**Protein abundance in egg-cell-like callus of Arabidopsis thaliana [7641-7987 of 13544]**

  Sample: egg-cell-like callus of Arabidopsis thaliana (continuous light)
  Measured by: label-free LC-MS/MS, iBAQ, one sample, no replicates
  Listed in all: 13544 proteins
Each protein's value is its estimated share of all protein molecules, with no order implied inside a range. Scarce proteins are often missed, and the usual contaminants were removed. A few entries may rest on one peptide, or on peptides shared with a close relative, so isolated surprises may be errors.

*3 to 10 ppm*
  5MMP Metalloendoproteinase 5-MMP
  AAP19-2 AP-1 complex subunit sigma-2
  ABC1K3 Protein ACTIVITY OF BC1 COMPLEX KINASE 3, chloroplastic
  ABCA9 ABC transporter A family member 9
  ABCB2 ABC transporter B family member 2
  ABCB7 ABC transporter B family member 7
  ABCC5 ABC transporter C family member 5
  ABCG11 ABC transporter G family member 11
  ABCI21 ABC transporter I family member 21
  ABF4 ABSCISIC ACID-INSENSITIVE 5-like protein 7
  ACA4 Calcium-transporting ATPase 4, plasma membrane-type
  ACD22.3 Alpha-crystallin domain-containing protein 22.3
  ACLA-2 ATP-citrate synthase alpha chain protein 2
  ADA2A Transcriptional adapter ADA2a
  ADT3 Arogenate dehydratase 3, chloroplastic
  AERO1 Endoplasmic reticulum oxidoreductin-1
  AHL12 AT-hook motif nuclear-localized protein 12
  AHL5 AT-hook motif nuclear-localized protein 5
  AIR3 Subtilisin-like protease SBT5.3
  ALD1 Aminotransferase ALD1, chloroplastic
  ANL2 Homeobox-leucine zipper protein ANTHOCYANINLESS 2
  APL3 Glucose-1-phosphate adenylyltransferase large subunit 3, chloroplastic
  APY1 Apyrase 1
  ARPC4 Actin-related protein 2/3 complex subunit 4
  At1g02470 Polyketide cyclase/dehydrase and lipid transport superfamily protein
  At1g05860 KAT8 regulatory NSL complex subunit 2
  At1g06030 Probable fructokinase-2
  At1g09390 GDSL esterase/lipase At1g09390
  At1g10890 Uncharacterized protein At1g10890
  At1g16250 F-box/kelch-repeat protein At1g16250
  At1g21370 (thale cress) hypothetical protein
  At1g22060 Sporulation-specific protein
  At1g27200 Glycosyltransferase family 92 protein At1g27200
  At1g27385 Uncharacterized protein At1g27385
  At1g28400 F3M18.16
  At1g32360 Zinc finger CCCH domain-containing protein 12
  At1g32460 F5D14.24 protein
  At1g32520 Uncharacterized protein At1g32520
  At1g34200 At1g34200/F23M19.12
  AT1G48550
  At1g49870 Uncharacterized protein
  At1g51350 Uncharacterized protein
  At1g53800 Muscle M-line assembly protein
  At1g55265 Uncharacterized protein
  At1g58060 DExH-box ATP-dependent RNA helicase DExH7, chloroplastic
  At1g63110 AT1G63110 protein
  At1g64050 Uncharacterized protein
  AT1G70480
  At1g71070 At1g71070/F23N20_6
  At1g71240 Chromosome-partitioning protein, putative (DUF639)
  At1g73110 Ribulose bisphosphate carboxylase/oxygenase activase, chloroplastic
  At1g74860 At1g74860
  At1g75800 At1g75800/T4O12_2
  At1g76065 LYR motif-containing protein 2
  At1g76460 AT1G76460 protein
  At1g77330 1-aminocyclopropane-1-carboxylate oxidase 5
  At1g78180 Probable mitochondrial adenine nucleotide transporter BTL2
  At1g78200 Probable protein phosphatase 2C 17
  At1g79020 Enhancer of polycomb-like protein
  At1g79190 ARM repeat superfamily protein
  At1g80470 F-box/FBD/LRR-repeat protein At1g80470
  At2g01460 P-loop containing nucleoside triphosphate hydrolases superfamily protein
  At2g05420 MATH domain and coiled-coil domain-containing protein At2g05420
  At2g14860 22 kDa peroxisomal membrane protein
  At2g15900 Sorting nexin-13
  At2g16405 At2g16405
  At2g20410 Expressed protein
  At2g24600 Ankyrin repeat family protein
  At2g28240 ATP-dependent helicase family protein
  At2g28600 DEAD/DEAH-box helicase domain-containing protein
  At2g32910 Uncharacterized protein At2g32910
  At2g34460 Uncharacterized protein At2g34460, chloroplastic
  At2g35360 Ubiquitin family protein
  At2g35800 EF-hand domain-containing protein
  At2g39170 (thale cress) hypothetical protein
  At2g43240 CMP-sialic acid transporter 2
  At2g43310 F14B2.25/F14B2.25
  At2g45520 Coiled-coil protein
  At2g46560 Uncharacterized protein At2g46560
  AT2G46890 Oxidoreductase
  At3g02300 (thale cress) hypothetical protein
  At3g03030 F-box/LRR-repeat protein At3g03030
  At3g04130 Pentatricopeptide repeat-containing protein At3g04130, mitochondrial
  AT3G09690
  At3g10970 Haloacid dehalogenase-like hydrolase (HAD) superfamily protein
  At3g12080 Uncharacterized protein At3g12080
  At3g13980 Protein BIG GRAIN 1-like A
  At3g18295 (thale cress) hypothetical protein
  At3g21290 (thale cress) hypothetical protein
  At3g22430 Uncharacterized protein
  At3g23530 AT3g23510/MEE5_5
  At3g27610 At3g27610
  At3g30380 Alpha/beta-Hydrolases superfamily protein
  At3g44400 ADP-ribosyl cyclase/cyclic ADP-ribose hydrolase
  At3g44820 BTB/POZ domain-containing protein At3g44820
  At3g48120 Serine/arginine-rich splicing factor
  At3g51120 Zinc finger CCCH domain-containing protein 44
  At3g52100 RING/FYVE/PHD-type zinc finger family protein
  At3g52155 Uncharacterized protein At3g52155, chloroplastic
  At3g53540 TRM19
  At3g58030 E3 ubiquitin-protein ligase RMA
  At3g58930 F-box/LRR-repeat protein At3g58930
  At3g59470 (thale cress) hypothetical protein
  At3g60150 NADH dehydrogenase ubiquinone 1 alpha subcomplex assembly factor-like protein (DUF498/DUF598)
  At3g62220 Protein kinase superfamily protein
  At3g62460 NYN domain-containing protein
  At3g63180 Uncharacterized protein At3g63180
  At4g01037 Protein WHAT'S THIS FACTOR 1 homolog, chloroplastic
  At4g01040 Chitinase domain-containing protein 1
  AT4G02120
  At4g05090 Putative 3'(2'),5'-bisphosphate nucleotidase, mitochondrial
  At4g12540 Uncharacterized protein
  At4g15790 Uncharacterized protein
  At4g15955 Alpha/beta-Hydrolases superfamily protein
  At4g18530 Lysine ketoglutarate reductase trans-splicing-like protein, putative (DUF707)
  At4g19350 Uncharacterized protein AT4g19350
  AT4G20760
  At4g21705 Pentatricopeptide repeat-containing protein At4g21705, mitochondrial
  At4g22530 S-adenosyl-L-methionine-dependent methyltransferases superfamily protein
  At4g23050 non-specific serine/threonine protein kinase
  AT4G27010
  At4g27020 AT4g27020/F10M23_360
  At4g28260 At4g28260
  At4g30630 Uncharacterized protein
  At4g31010 CRS2-associated factor 1, mitochondrial
  At4g32970 Uncharacterized protein AT4g32970
  At4g33100 Uncharacterized protein At4g33100
  At4g34220 Receptor protein kinase-like protein At4g34220
  At4g34360 EEF1A lysine methyltransferase 4
  At4g35110 (thale cress) hypothetical protein
  At4g38020 At4g38020
  At4g38120 ARM repeat superfamily protein
  At4g38260 (thale cress) hypothetical protein
  AT4G38500
  At4g38670 Thaumatin-like protein
  At4g39630 Uncharacterized protein AT4g39630
  At4g39955 Alpha/beta-Hydrolases superfamily protein
  AT4G40000
  At5g01030 Uncharacterized protein
  At5g01150 Uncharacterized protein F7J8_130
  At5g01460 LIMR family protein At5g01460
  At5g01800 Pulmonary surfactant-associated protein B
  At5g08200 At5g08200
  At5g08310 Putative pentatricopeptide repeat-containing protein At5g08310, mitochondrial
  At5g09380 (thale cress) hypothetical protein
  At5g10910 MraW methylase family protein
  At5g11700 Uncharacterized protein At5g11700
  At5g12400 PHD-finger and DNA binding domain-containing protein
  At5g14820 Pentatricopeptide repeat-containing protein At5g14820, mitochondrial
  At5g15940 NAD(P)-binding Rossmann-fold superfamily protein
  At5g17840 (thale cress) hypothetical protein
  At5g18310 AT5G18310 protein
  At5g19340 At5g19340
  At5g20140 (thale cress) hypothetical protein
  At5g20180 Ribosomal protein
  At5g20550 (thale cress) hypothetical protein
  At5g20580 (thale cress) hypothetical protein
  At5g23110 Uncharacterized protein At5g23110
  At5g24355 RRM domain-containing protein
  At5g24740 VPS13-like protein
  At5g25520 SPOC domain / Transcription elongation factor S-II protein
  At5g27970 ARM repeat superfamily protein
  AT5G37140
  AT5G38340
  AT5G43310
  At5g44820 Nucleotide-diphospho-sugar transferase domain-containing protein
  At5g46420 Uncharacterized protein At5g46420
  At5g48350 exoribonuclease II
  At5g49220 (thale cress) hypothetical protein
  At5g49350 At5g49350
  At5g49580 J domain-containing protein
  At5g52070 Agenet domain-containing protein
  At5g55180 glucan endo-1,3-beta-D-glucosidase
  At5g56450 Probable ADP,ATP carrier protein At5g56450
  At5g59350 Transmembrane protein
  At5g62865 (thale cress) hypothetical protein
  At5g62910 RING-type domain-containing protein
  At5g63200 (thale cress) hypothetical protein
  At5g63260 Zinc finger CCCH domain-containing protein 67
  ATG4B Cysteine protease ATG4b
  ATSAR1
  BCAT6 Branched-chain-amino-acid aminotransferase 6
  BHLH130 Transcription factor bHLH130
  BUB3.3 Mitotic checkpoint protein BUB3.3
  CAF1-2 Probable CCR4-associated factor 1 homolog 2
  CAMBP25 Calmodulin-binding protein 25
  CAMTA1 Calmodulin-binding transcription activator 1
  CAT9 Cationic amino acid transporter 9, chloroplastic
  CBSDUF1 DUF21 domain-containing protein At4g14240
  CDKB1-2 Cyclin-dependent kinase B1-2
  CEPR1 Receptor protein-tyrosine kinase CEPR1
  CERK1 Chitin elicitor receptor kinase 1
  CGF1 Chloroplast protein FOR GROWTH AND FERTILITY 1
  CHR25 Protein CHROMATIN REMODELING 25
  CKB2 Casein kinase II subunit beta-2
  CKL7 Casein kinase 1-like protein 7
  CLT1 Protein CLT1, chloroplastic
  CML38 Calcium-binding protein CML38
  COBL2 COBRA-like protein 2
  CRK1 CDPK-related kinase 1
  CRK19 Cysteine-rich receptor-like protein kinase 19
  CRK3 Cysteine-rich receptor-like protein kinase 3
  CRK6 CDPK-related kinase 6
  CRK8 CDPK-related kinase 8
  CRL Chromophore lyase CRL, chloroplastic
  CXE4 Probable carboxylesterase 4, mitochondrial
  CYP71B12 Cytochrome P450 71B12
  CYP81F2 Cytochrome P450 81F2
  DAR6 Protein DA1-related 6
  DER1 Derlin-1
  DET1 Light-mediated development protein DET1
  DGAT2 Diacylglycerol O-acyltransferase 2
  DGK7 Diacylglycerol kinase 7
  DI19-2 Protein DEHYDRATION-INDUCED 19 homolog 2
  DMR6 Protein DOWNY MILDEW RESISTANCE 6
  DTX33 Protein DETOXIFICATION 33
  E2FB Transcription factor E2FB
  emb1427
  EMB2752 Uncharacterized protein At4g29660
  EMB2758 Pentatricopeptide repeat-containing protein At4g33990
  ER-ANT1 ADP,ATP carrier protein ER-ANT1
  EXPA5 Expansin-A5
  FAS1 Chromatin assembly factor 1 subunit FAS1
  FIS1B Mitochondrial fission 1 protein B
  FRL4A FRIGIDA-like protein 4a
  GATC Glutamyl-tRNA(Gln) amidotransferase subunit C, chloroplastic/mitochondrial
  GLCNAC1PUT1 UDP-N-acetylglucosamine diphosphorylase 1
  GNAT5 GCN5-related N-acetyltransferase 5, chloroplastic
  GRDP1 Glycine-rich domain-containing protein 1
  GSTF12 Glutathione S-transferase F12
  GT-1 Trihelix transcription factor GT-1
  GULLO1 Probable L-gulonolactone oxidase 1
  HCAR 7-hydroxymethyl chlorophyll a reductase, chloroplastic
  HEN4 KH domain-containing protein HEN4
  HHP4 Heptahelical transmembrane protein 4
  HIPP11 Heavy metal-associated isoprenylated plant protein 11
  HO3 Heme oxygenase 3, chloroplastic
  HSP15.7 15.7 kDa heat shock protein, peroxisomal
  HUA2 ENHANCER OF AG-4 protein 2
  HYH Transcription factor HY5-like
  ICMTB Protein-S-isoprenylcysteine O-methyltransferase B
  ICR2 Interactor of constitutive active ROPs 2, chloroplastic
  IRX10 Probable beta-1,4-xylosyltransferase IRX10
  ITN1 Ankyrin repeat-containing protein ITN1
  JMJ20 Arginine-specific demethylase JMJ20
  KAI2 Probable esterase KAI2
  KCS2 3-ketoacyl-CoA synthase 2
  KCS3 3-ketoacyl-CoA synthase 3
  KIP Protein KINKY POLLEN
  LCAT3 Phospholipase A(1) LCAT3
  LCR32 Putative defensin-like protein 150
  LDL3 Lysine-specific histone demethylase 1 homolog 3
  LIMYB L10-interacting MYB domain-containing protein
  LKR/SDH Alpha-aminoadipic semialdehyde synthase
  LPPG Lipid phosphate phosphatase gamma
  LPXA Probable acyl-[acyl-carrier-protein]--UDP-N-acetylglucosamine O-acyltransferase, mitochondrial
  LSH3 Protein LIGHT-DEPENDENT SHORT HYPOCOTYLS 3
  LTP7 Non-specific lipid-transfer protein 7
  LTPG22 Non-specific lipid transfer protein GPI-anchored 22
  MAN7 Mannan endo-1,4-beta-mannosidase 7
  MBD5 Methyl-CpG-binding domain-containing protein 5
  MED10B Mediator of RNA polymerase II transcription subunit 10b
  MED33A Mediator of RNA polymerase II transcription subunit 33A
  MES9 Methylesterase 9
  MSRB3 Peptide methionine sulfoxide reductase B3
  MYOB7 Myosin-binding protein 7
  NAC050 NAC domain containing protein 50
  NET1A Protein NETWORKED 1A
  NIP1-2 Aquaporin NIP1-2
  NLP6 Protein NLP6
  NOI4 Protein NOI4
  NPF5.15 Protein NRT1/ PTR FAMILY 5.15
  NTH2 Endonuclease III homolog 2, chloroplastic
  OFUT35 O-fucosyltransferase 35
  ORC3 Origin of replication complex subunit 3
  OTU11 OVARIAN TUMOR DOMAIN-containing deubiquitinating enzyme 11
  PAC2 Putative proteasome subunit alpha type-4-B
  PAI2 N-(5'-phosphoribosyl)anthranilate isomerase 2, chloroplastic
  PAM16L2 Mitochondrial import inner membrane translocase subunit PAM16 like 2
  PBL18 Probable serine/threonine-protein kinase PBL18
  PBL3 Probable serine/threonine-protein kinase PBL3
  PCMP-E69 Pentatricopeptide repeat-containing protein At1g74600, chloroplastic
  PCMP-H31 Pentatricopeptide repeat-containing protein At5g52850, chloroplastic
  PCMP-H33 Pentatricopeptide repeat-containing protein At2g29760, chloroplastic
  PCMP-H76 Pentatricopeptide repeat-containing protein At3g47530
  PCRK2 Serine/threonine-protein kinase PCRK2
  PER25 Peroxidase 25
  PEX6 Peroxisomal ATPase PEX6
  PGPP1 Phosphatidylglycerophosphate phosphatase 1, chloroplastic/mitochondrial
  PHO1-H5 Phosphate transporter PHO1 homolog 5
  PHO1-H8 Phosphate transporter PHO1 homolog 8
  PIE1 Protein PHOTOPERIOD-INDEPENDENT EARLY FLOWERING 1
  PLP3A Thioredoxin domain-containing protein PLP3A
  POL Protein phosphatase 2C 32
  PP2C68 Probable protein phosphatase 2C 68
  PROT2 Proline transporter 2
  PTAC12 Protein PLASTID TRANSCRIPTIONALLY ACTIVE 12, chloroplastic
  PUP11 Probable purine permease 11
  PXG4 Probable peroxygenase 4
  RABG3B Ras-related protein RABG3b
  RALFL22 Protein RALF-like 22
  RBL19 Rhomboid-like protein 19
  RBL20 Rhomboid-like protein 20
  RH31 DEAD-box ATP-dependent RNA helicase 31
  RLP57 Receptor-like protein 57
  ROPGAP7 Rho GTPase-activating protein 7
  RPL17 Large ribosomal subunit protein bL17c
  RPOT1 DNA-directed RNA polymerase 1, mitochondrial
  RRP45A Exosome complex component RRP45A
  RTNLB16 Reticulon-like protein B16
  S-ACP-DES3 Stearoyl-[acyl-carrier-protein] 9-desaturase 3, chloroplastic
  SCC2 Sister chromatid cohesion protein SCC2
  SCY2 Preprotein translocase subunit SCY2, chloroplastic
  SDH2-3 Succinate dehydrogenase [ubiquinone] iron-sulfur subunit 3, mitochondrial
  SERGT1 Peptidyl serine alpha-galactosyltransferase
  SGF11 SAGA-associated factor 11
  SGF29A SAGA-associated factor 29 homolog A
  SGO2 SHUGOSHIN 2
  SHB SH2 domain-containing protein B
  SKIP4 F-box/kelch-repeat protein SKIP4
  SMG7L Nonsense-mediated mRNA decay factor SMG7-like
  SPP1 Probable sucrose-phosphatase 1
  SRP9 Signal recognition particle 9 kDa protein
  SUB1
  SUC5 Sucrose transport protein SUC5
  TAF2 Transcription initiation factor TFIID subunit 2
  TGA5 Transcription factor TGA5
  TOPP5 Serine/threonine-protein phosphatase PP1 isozyme 5
  TPR4
  TPST Protein-tyrosine sulfotransferase
  TRAF1B TNF receptor-associated factor homolog 1b
  TSC10A 3-dehydrosphinganine reductase TSC10A
  UBN1 Ubinuclein-1
  UBP27 Ubiquitin carboxyl-terminal hydrolase 27
  UGT71D1 UDP-glycosyltransferase 71D1
  UGT73B3 UDP-glycosyltransferase 73B3
  UGT73C2 UDP-glycosyltransferase 73C2
  ULP1A Ubiquitin-like-specific protease 1A
  VAL1 B3 domain-containing transcription repressor VAL1
  VIL1 VIN3-like protein 1
  VIL2 VIN3-like protein 2
  VLN1 Villin-1
  VPS36 Vacuolar protein sorting-associated protein 36
  WAT1 Protein WALLS ARE THIN 1
  WRKY28 WRKY transcription factor 28
  XEG113 Arabinosyltransferase XEG113
  XTH20 Xyloglucan endotransglucosylase/hydrolase protein 20